**Metabolites in feces of control mice, positive-ion LC-MS**

Feces from mice with undisturbed sleep were extracted in methanol and analysed by untargeted reversed-phase LC-MS in positive-ion mode. These mice served as the control group in a study of the effects of sleep deprivation on fecal metabolites, many of which are produced or modified by gut bacteria.

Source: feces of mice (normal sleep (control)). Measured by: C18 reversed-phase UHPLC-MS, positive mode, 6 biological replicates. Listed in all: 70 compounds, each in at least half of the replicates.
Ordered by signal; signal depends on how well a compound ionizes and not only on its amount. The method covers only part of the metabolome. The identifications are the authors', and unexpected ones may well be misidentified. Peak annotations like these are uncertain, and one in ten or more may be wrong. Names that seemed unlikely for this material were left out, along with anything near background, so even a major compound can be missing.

LPC 16:0
Proline
LPC 18:0
LPC 14:0
3,7-Dihydroxy-12-oxocholanoic acid
LPC 18:1
Sphingosine
Phe-Ile
LPC 18:2
Methionine
Leu-Pro
Val-Leu
Spermidine
5-Hydroxyindoleacetic acid
Riboflavin
Palmitoylethanolamide
Uracil
alpha-Muricholic acid
7-Ketolithocholic acid
Leu-Leu
Val-Phe
Citrulline
Val-Ile
N-Acetylputrescine
Carnitine
Urobilin
Indole-3-carboxylic acid
Lysine
4-Pyridoxic acid
Glycitein
Choline
Creatine
LPC 16:1
3-Hydroxyanthranilic acid
N-Acetylglutamic acid
Nicotinamide
Lumichrome
Taurine
CAR 12:0
Tyramine
Glu-Tyr
Asp-Pro
LPC 22:6
Ile-Ile
Kynurenine
CAR 4:0
13-HODE
N2-Acetylornithine
Cadaverine
Ferulic acid
Ala-Hyp
Putrescine
Threonine
Genistein
Ile-Trp
Met-Phe
Glu-Phe
Leu-Lys
Glu-Val
Phenylacetylglycine
Indole-3-acetic acid
Guanidoacetic acid
Methionine sulfoxide
Ornithine
Arg-Pro
3-Ureidopropionic acid
Pseudouridine
Aspartic acid
Glycerophosphocholine
N-Acetylmuramic acid

Lysophosphatidylcholines, led by LPC 16:0, dominate the signal, alongside free proline, dipeptides and bile acids such as alpha-muricholic acid, a bile acid characteristic of mice. Polyamines (spermidine, putrescine, cadaverine) and the bile pigment urobilin are also detected, while glycitein and genistein are soy isoflavones that probably come from the diet. Intensities reflect ionization efficiency as well as amount, so ranks between compound classes should be read with caution.